## TG 14:0_14:0_18:2

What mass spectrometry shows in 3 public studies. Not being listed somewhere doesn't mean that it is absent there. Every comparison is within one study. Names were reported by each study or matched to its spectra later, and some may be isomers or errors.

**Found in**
- blood plasma (Mus musculus): 1 study
- milk (Mus musculus): 1 study
- liver (Mus musculus): 1 study